**Metabolites identified in rat myocardium under normoxia and simulated high-altitude hypoxia**

Untargeted LC-MS metabolomics was run on heart muscle from male Wistar rats. The rats were kept at normal oxygen, exposed to simulated 6,000 m altitude in a hypobaric chamber for 20 hours a day over 30 days, or exposed to the same hypoxia while given oral isoquercitrin. Isoquercitrin is a glucoside of the plant flavonoid quercetin that has been studied for cardiovascular protection. This page lists the compounds identified across all samples taken together.

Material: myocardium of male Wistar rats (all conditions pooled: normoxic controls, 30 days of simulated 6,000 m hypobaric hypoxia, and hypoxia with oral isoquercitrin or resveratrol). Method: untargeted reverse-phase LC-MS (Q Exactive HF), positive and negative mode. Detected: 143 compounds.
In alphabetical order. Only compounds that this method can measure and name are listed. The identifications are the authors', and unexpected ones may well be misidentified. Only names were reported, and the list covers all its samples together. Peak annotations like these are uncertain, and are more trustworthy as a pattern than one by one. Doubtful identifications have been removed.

• 1-Methylhistidine
• 2'-Deoxyinosine
• 2-Aminoadipic acid
• 2-Oxoglutaric acid
• 2-Phosphoglyceric acid
• 3-Aminoisobutyric acid
• 5'-Methylthioadenosine
• 6-Phosphogluconic acid
• Acetoacetic acid
• ADP
• ADP-ribose
• Adrenic acid
• Ala-Leu
• Ala-Tyr
• AMP
• Anserine
• Arginine
• Asparagine
• Aspartic acid
• cAMP
• CAR 10:0
• CAR 10:1
• CAR 12:1
• CAR 16:0
• CAR 16:1
• CAR 18:0
• CAR 18:1
• CAR 20:1
• CAR 20:4
• CAR 2:0
• CAR 3:0
• CAR 6:0
• Carnitine
• Carnosine
• cis-Aconitic acid
• Citric acid
• Citrulline
• CMP
• Creatine
• Cysteine-glutathione disulfide
• Cytidine
• Docosahexaenoic acid
• Docosapentaenoic acid
• FA 20:1
• FA 20:2
• FMN
• Fructose 1,6-bisphosphate
• Fructose 6-phosphate
• Fumaric acid
• GDP
• Glucose 6-phosphate
• Glutamic acid
• Glutamine
• Glutathione
• Glutathione disulfide
• Gly-Leu
• Gly-Phe
• Gly-Tyr
• Glycerol 3-phosphate
• GMP
• GTP
• Guanosine
• Hippuric acid
• Histidine
• Hypotaurine
• Hypoxanthine
• IMP
• Indole-3-acetic acid
• Inosine
• Isocitric acid
• Kynurenic acid
• Kynurenine
• Leu-Ala
• Leu-Pro
• Linoleic acid
• LPC 14:0
• LPC 15:0
• LPC 16:0
• LPC 16:1
• LPC 17:0
• LPC 18:0
• LPC 18:1
• LPC 18:2
• LPC 18:3
• LPC 20:3
• LPC 20:4
• LPC 20:5
• LPC 22:4
• LPC 22:5
• LPC 22:6
• LPE 16:0
• LPE 16:1
• LPE 17:0
• LPE 18:0
• LPE 18:1
• LPE 18:2
• LPE 20:3
• LPE 20:4
• LPE 22:4
• LPE 22:5
• LPE 22:6
• LPI 16:0
• LPI 18:1
• LPI 18:2
• LPI 20:4
• Lysine
• Malic acid
• Methionine sulfoxide
• MG 16:0
• MG 18:1
• N-Acetylaspartic acid
• N-Acetylneuraminic acid
• N6,N6,N6-Trimethyllysine
• NAD+
• Nicotinamide
• Oleic acid
• Ornithine
• Palmitic acid
• Palmitoleic acid
• Pantothenic acid
• PC 18:1_18:1
• PC 18:1_18:2
• Phenylalanine
• Phosphocreatine
• Phosphoenolpyruvic acid
• Riboflavin
• Ribose 5-phosphate
• S-Adenosylhomocysteine
• Serine
• Spermine
• Sphingosine
• Stearic acid
• Succinic acid
• Taurine
• Threonine
• Thymidine
• Tryptophan
• Tyrosine
• UDP-N-acetylgalactosamine
• UDP-N-acetylglucosamine
• Uracil
• Uridine
• Xanthosine

The list carries clear signs of cardiac energy metabolism. These include free carnitine and a series of acylcarnitines from acetyl to long-chain species, creatine with phosphocreatine, and several TCA-cycle intermediates. The muscle histidine dipeptides carnosine and anserine are also present, along with many lysophosphatidylcholines and lysophosphatidylethanolamines. Heart tissue holds blood, so some compounds, such as hippuric acid and indole-3-acetic acid, may partly come from circulation.